## PC 18:2_20:2

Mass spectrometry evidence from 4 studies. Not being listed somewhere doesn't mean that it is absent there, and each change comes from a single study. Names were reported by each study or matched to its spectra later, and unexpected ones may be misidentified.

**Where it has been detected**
• seed (Arabidopsis thaliana): 1 study
• shoot (Arabidopsis thaliana): 1 study
• gingiva (Homo sapiens): 1 study
• tear fluid (Mus musculus): 1 study